TG 18:1_18:1_22:1

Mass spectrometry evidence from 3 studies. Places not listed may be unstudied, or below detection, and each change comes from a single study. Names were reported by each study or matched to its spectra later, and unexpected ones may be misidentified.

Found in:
* liver (Mus musculus) [2 studies]
* heart (Mus musculus) [1 study]
* testis (Mus musculus) [1 study]